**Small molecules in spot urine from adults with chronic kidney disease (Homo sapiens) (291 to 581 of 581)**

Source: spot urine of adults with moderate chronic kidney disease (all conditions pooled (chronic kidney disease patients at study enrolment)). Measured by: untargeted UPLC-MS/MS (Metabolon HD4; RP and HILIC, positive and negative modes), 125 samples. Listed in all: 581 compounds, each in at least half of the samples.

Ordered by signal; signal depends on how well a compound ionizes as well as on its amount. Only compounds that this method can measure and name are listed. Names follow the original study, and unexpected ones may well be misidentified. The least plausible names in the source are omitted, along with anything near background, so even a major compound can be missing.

291. 3-Methylcytidine
292. 4-Octenedioic acid — detected in 124 of 125
293. ADMA — detected in 114 of 125
294. Methionine sulfone
295. Phenylacetylhistidine — detected in 123 of 125
296. Aspartic acid
297. gamma-Glu-Ile
298. Galactosylglycerol
299. SDMA — detected in 122 of 125
300. Fructose — detected in 100 of 125
301. gamma-Glu-Thr
302. Vanillic alcohol sulfate — detected in 124 of 125
303. Xanthosine
304. Imidazoleacetic acid — detected in 112 of 125
305. Alloisoleucine
306. Dopamine 3-O-sulfate
307. Isobutyrylglycine
308. Indole-3-acetic acid — detected in 123 of 125
309. N-Methyltaurine — detected in 110 of 125
310. 3-Hydroxyanthranilic acid — detected in 119 of 125
311. 2-Methylbutyrylglycine — detected in 124 of 125
312. Fumaric acid — detected in 122 of 125
313. Methylurea
314. 3'-Sialyllactose
315. Homovanillic acid sulfate — detected in 116 of 125
316. 4-Ureidobutyric acid
317. Salicyluric acid glucuronide — detected in 123 of 125
318. N-Acetyltyrosine
319. Theophylline — detected in 114 of 125
320. N-Acetylhistamine — detected in 123 of 125
321. Androstenediol (3beta,17beta) disulfate — detected in 122 of 125
322. Cytosine — detected in 124 of 125
323. Pipecolic acid — detected in 123 of 125
324. 3,7-Dimethyluric acid
325. CAR 3:0;DC
326. 2-Oxoadipic acid — detected in 124 of 125
327. Dimethylethanolamine — detected in 120 of 125
328. N2-Acetyllysine
329. Oxindole — detected in 121 of 125
330. Ascorbic acid — detected in 79 of 125
331. N-Acetyl-beta-alanine
332. N-Acetylisoleucine — detected in 123 of 125
333. 4-Hydroxymandelic acid — detected in 121 of 125
334. 3-Hydroxybutyrylcarnitine — detected in 123 of 125
335. N-Acetylvaline
336. 11-Ketoetiocholanolone glucuronide — detected in 118 of 125
337. Sulfolithocholylglycine — detected in 123 of 125
338. CAR 8:0
339. 5-Hydroxyhexanoic acid — detected in 123 of 125
340. Glycerophosphoglycerol
341. Salicylic acid — detected in 118 of 125
342. Uracil
343. Catechol glucuronide
344. Hexanoylglycine
345. Glucaric acid — detected in 96 of 125
346. Carboxyethyl-GABA
347. 3-Acetylphenol sulfate
348. Pregnenediol disulfate — detected in 124 of 125
349. Indolepropionylglycine — detected in 122 of 125
350. 1,5-Anhydroglucitol — detected in 102 of 125
351. Cys-Gly — detected in 124 of 125
352. 1-Aminocyclopropanecarboxylic acid — detected in 123 of 125
353. N6-Acetyllysine
354. Vanillactic acid — detected in 124 of 125
355. N-Acetylphenylalanine
356. Tyramine O-sulfate
357. CAR 9:0;DiC — detected in 107 of 125
358. Dehydroascorbic acid — detected in 105 of 125
359. N-Acetylalliin — detected in 119 of 125
360. 4-Hydroxyphenylpyruvic acid — detected in 121 of 125
361. Glycodeoxycholic acid sulfate — detected in 115 of 125
362. Carbamoylaspartic acid — detected in 118 of 125
363. Phenylacetylalanine
364. S-Sulfocysteine — detected in 124 of 125
365. 1-Methylhistamine — detected in 124 of 125
366. Glutaric acid — detected in 122 of 125
367. Neopterin — detected in 118 of 125
368. o-Cresol sulfate
369. 2-Aminobutyric acid — detected in 118 of 125
370. Guanine
371. Acisoga — detected in 122 of 125
372. 3-Methoxytyrosine — detected in 118 of 125
373. Cytidine — detected in 123 of 125
374. Dopamine — detected in 123 of 125
375. Hypaphorine — detected in 96 of 125
376. Nicotinamide N-oxide
377. gamma-CEHC glucuronide
378. Chiro-inositol — detected in 113 of 125
379. 3-Methyluric acid
380. 1,3,7-Trimethyluric acid — detected in 106 of 125
381. 4-Ethylphenyl sulfate — detected in 117 of 125
382. cAMP
383. Glycerophosphoserine
384. Phenylacetylserine — detected in 118 of 125
385. Thiamine — detected in 115 of 125
386. 2-Methylguanosine — detected in 124 of 125
387. 3-Hydroxykynurenine — detected in 113 of 125
388. Methyl 4-hydroxybenzoate sulfate — detected in 119 of 125
389. Dopamine 4-sulfate
390. alpha-CEHC sulfate — detected in 124 of 125
391. N-Acetylalanine — detected in 124 of 125
392. Syringol sulfate — detected in 120 of 125
393. Pterin — detected in 124 of 125
394. Phenylacetylthreonine
395. 5-Hydroxylysine — detected in 116 of 125
396. N-Acetylmethionine sulfoxide
397. Glycochenodeoxycholic acid sulfate — detected in 118 of 125
398. 3-Methyl-2-oxovaleric acid — detected in 106 of 125
399. gamma-Glu-Gly — detected in 86 of 125
400. 17alpha-Hydroxypregnanolone glucuronide — detected in 108 of 125
401. N1,N12-Diacetylspermine — detected in 108 of 125
402. Malonic acid — detected in 120 of 125
403. N-Formylanthranilic acid — detected in 122 of 125
404. Glucosaminic acid — detected in 123 of 125
405. 4-Acetylphenol sulfate
406. 3-Hydroxyphenylacetic acid sulfate — detected in 123 of 125
407. N2-Acetylornithine — detected in 124 of 125
408. Homoarginine — detected in 106 of 125
409. Pregnanediol 3-O-glucuronide
410. S-(2-Carboxyethyl)mercapturic acid
411. 2-Aminoadipic acid — detected in 117 of 125
412. Adenine — detected in 121 of 125
413. 3-(3-Hydroxyphenyl)propanoic acid — detected in 107 of 125
414. Thioproline
415. Allothreonine — detected in 124 of 125
416. 2-Dimethylamino-6-hydroxypurine — detected in 83 of 125
417. N-Methylalanine — detected in 96 of 125
418. 21-Hydroxypregnenolone disulfate — detected in 124 of 125
419. m-Coumaric acid sulfate — detected in 119 of 125
420. Dihydroferulic acid — detected in 113 of 125
421. Sarcosine — detected in 116 of 125
422. 3,5-Dihydroxybenzoic acid — detected in 117 of 125
423. 6-Oxopiperidine-2-carboxylic acid — detected in 98 of 125
424. 2-Oxoarginine — detected in 124 of 125
425. N-Acetyl-3-methylhistidine — detected in 123 of 125
426. Phenylacetylmethionine — detected in 121 of 125
427. N-Acetyl-S-(3-hydroxypropyl)cysteine
428. 7,8-Dihydroneopterin — detected in 86 of 125
429. Chlorogenic acid — detected in 89 of 125
430. CAR 10:0 — detected in 106 of 125
431. Pyridoxal — detected in 107 of 125
432. S-Carboxymethylcysteine — detected in 113 of 125
433. Acetylglycine — detected in 103 of 125
434. 4-Hydroxybenzoic acid — detected in 118 of 125
435. Riboflavin — detected in 99 of 125
436. m-Tyramine — detected in 105 of 125
437. Nicotinic acid riboside — detected in 112 of 125
438. Pyruvic acid — detected in 124 of 125
439. Taurolithocholic acid 3-sulfate — detected in 116 of 125
440. Allantoic acid — detected in 121 of 125
441. N-Acetylcysteine — detected in 112 of 125
442. 3-Hydroxyphenylacetylcarnitine — detected in 96 of 125
443. N2,N6-Diacetyllysine
444. Tricarballylic acid — detected in 103 of 125
445. 2,3-Dimethylsuccinic acid — detected in 117 of 125
446. Benzoic acid — detected in 93 of 125
447. Ethyl glucuronide — detected in 74 of 125
448. 3-Methyl-2-oxobutanoic acid — detected in 108 of 125
449. Inosine — detected in 124 of 125
450. 3'-Sialyl-N-acetyllactosamine — detected in 120 of 125
451. Alliin — detected in 99 of 125
452. 4-Hydroxyglutamic acid — detected in 111 of 125
453. 6'-Sialyl-N-acetyllactosamine — detected in 114 of 125
454. Dimethylmalonic acid
455. 3-Hydroxybutyric acid — detected in 103 of 125
456. N-Acetylleucine — detected in 123 of 125
457. Isovalerylglutamine
458. 3,4-Dihydroxyphenylacetic acid — detected in 123 of 125
459. Phenyllactic acid — detected in 110 of 125
460. Xanthopterin — detected in 117 of 125
461. Tyramine — detected in 106 of 125
462. Phe-Gly — detected in 115 of 125
463. Succinyladenosine — detected in 111 of 125
464. Umbelliferone sulfate — detected in 124 of 125
465. alpha-CEHC glucuronide
466. N-Acetyltryptophan — detected in 122 of 125
467. 1-Pyrroline-5-carboxylic acid — detected in 103 of 125
468. gamma-Glu-Phe — detected in 99 of 125
469. Ketoleucine — detected in 94 of 125
470. Thymol sulfate — detected in 124 of 125
471. 4-Allylphenol sulfate — detected in 124 of 125
472. SM 34:1;O2 — detected in 103 of 125
473. Vanillic acid — detected in 103 of 125
474. Diethanolamine — detected in 117 of 125
475. Glycerophosphoinositol — detected in 121 of 125
476. 2,4,6-Trihydroxybenzoic acid — detected in 123 of 125
477. CMPF — detected in 110 of 125
478. Isoxanthopterin — detected in 116 of 125
479. Gentisic acid 5-glucoside — detected in 113 of 125
480. Dehydroepiandrosterone sulfate — detected in 115 of 125
481. Biopterin
482. Taurocholenate sulfate — detected in 119 of 125
483. N-Methylglutamic acid — detected in 108 of 125
484. 5-Hydroxyindole sulfate — detected in 120 of 125
485. Uridine — detected in 124 of 125
486. 3-Methoxytyramine sulfate
487. Shikimic acid — detected in 106 of 125
488. Levulinic acid — detected in 92 of 125
489. 3-Phosphoglyceric acid — detected in 105 of 125
490. 3alpha,21-Dihydroxy-5beta-pregnane-11,20-dione 21-glucuronide — detected in 124 of 125
491. p-Coumaric acid sulfate — detected in 122 of 125
492. Mannose — detected in 90 of 125
493. Acetaminophen sulfate — detected in 102 of 125
494. N-Carbamoylsarcosine — detected in 87 of 125
495. Phenylpropionylglycine — detected in 120 of 125
496. 3-Hydroxy-2-oxindole — detected in 93 of 125
497. Maltitol or Lactitol or Cellobiitol or Palatinitol — detected in 82 of 125
498. Methyl glucopyranoside — detected in 79 of 125
499. S-Adenosylhomocysteine — detected in 119 of 125
500. 16alpha-Hydroxy-DHEA 3-sulfate — detected in 105 of 125
501. N-Formylmethionine — detected in 117 of 125
502. Isoeugenol sulfate — detected in 110 of 125
503. epsilon-(gamma-Glutamyl)lysine — detected in 81 of 125
504. CAR 14:1 — detected in 97 of 125
505. 3-Hydroxypropionic acid — detected in 65 of 125
506. gamma-Glu-His — detected in 76 of 125
507. Anthranilic acid — detected in 89 of 125
508. 3-Methyluridine — detected in 124 of 125
509. Epiandrosterone sulfate — detected in 107 of 125
510. Cryptochlorogenic acid — detected in 86 of 125
511. gamma-Glu-Leu — detected in 78 of 125
512. Sebacic acid — detected in 91 of 125
513. 3-Methoxytyramine — detected in 87 of 125
514. Glycerol — detected in 65 of 125
515. Epiandrosterone glucuronide — detected in 114 of 125
516. 2-Hydroxyacetaminophen sulfate — detected in 112 of 125
517. Succinimide — detected in 101 of 125
518. Urobilin — detected in 67 of 125
519. N-Acetylkynurenine — detected in 102 of 125
520. Dimethyl sulfone — detected in 80 of 125
521. N5-Acetylornithine — detected in 116 of 125
522. Cortisone — detected in 121 of 125
523. Glycochenodeoxycholic acid glucuronide — detected in 105 of 125
524. Androsteroid monosulfate C19H28O6S — detected in 106 of 125
525. Homocarnosine — detected in 100 of 125
526. Nicotine — detected in 66 of 125
527. Glycolic acid — detected in 68 of 125
528. Coumaroylquinic acid — detected in 90 of 125
529. Dihydrothymine — detected in 109 of 125
530. CAR 12:0 — detected in 89 of 125
531. Anserine — detected in 66 of 125
532. Butanetriol — detected in 78 of 125
533. Dihydrobiopterin — detected in 110 of 125
534. Val-Leu — detected in 69 of 125
535. 4-Ethylphenol glucuronide — detected in 94 of 125
536. N-Octanoylglutamine — detected in 121 of 125
537. 2-Aminoethylphosphonic acid — detected in 74 of 125
538. Ferulic acid — detected in 100 of 125
539. Serotonin — detected in 64 of 125
540. Guanosine — detected in 81 of 125
541. 6'-Sialyllactose — detected in 90 of 125
542. 5alpha-Androstane-3beta,17beta-diol disulfate — detected in 80 of 125
543. Dihydroorotic acid — detected in 88 of 125
544. Thymine — detected in 111 of 125
545. 1-Methylhydantoin — detected in 78 of 125
546. 7-Hydroxyindole sulfate — detected in 114 of 125
547. 3-Hydroxyhexanoic acid — detected in 77 of 125
548. Tryptamine — detected in 64 of 125
549. Cortisol 21-glucuronide — detected in 111 of 125
550. 3,4-Methylene heptanoylglycine — detected in 103 of 125
551. 3-Hydroxycinnamic acid — detected in 73 of 125
552. Heptanoylglutamine — detected in 105 of 125
553. N-Acetylmethionine — detected in 104 of 125
554. 5alpha-Pregnane-3beta,20alpha-diol disulfate — detected in 84 of 125
555. Hypotaurine — detected in 63 of 125
556. NMN — detected in 76 of 125
557. 2-Ethylphenyl sulfate — detected in 89 of 125
558. Glycocholic acid — detected in 99 of 125
559. Glycocholenic acid sulfate — detected in 104 of 125
560. PC 16:0_18:2 — detected in 68 of 125
561. Cholic acid — detected in 86 of 125
562. cGMP — detected in 99 of 125
563. Indoleacetylglycine — detected in 104 of 125
564. Valine betaine — detected in 99 of 125
565. Abscisic acid — detected in 83 of 125
566. Naringenin 7-O-glucuronide — detected in 86 of 125
567. Indole-3-carboxylic acid — detected in 92 of 125
568. Acetaminophen glucuronide — detected in 80 of 125
569. 2'-O-Methyluridine — detected in 88 of 125
570. Androstenediol (3beta,17beta) monosulfate — detected in 75 of 125
571. Enterolactone — detected in 71 of 125
572. Nicotinuric acid — detected in 75 of 125
573. Sinapic acid — detected in 68 of 125
574. Tetrahydrocortisone — detected in 82 of 125
575. 4-Hydroxyphenylacetylglycine — detected in 79 of 125
576. 5alpha-Androstane-3beta,17alpha-diol disulfate — detected in 65 of 125
577. Ursocholic acid — detected in 68 of 125
578. Deoxycholic acid — detected in 67 of 125
579. 5-Bromotryptophan — detected in 67 of 125
580. 11-Ketoetiocholanolone sulfate — detected in 67 of 125
581. N-Phenylacetylphenylalanine — detected in 67 of 125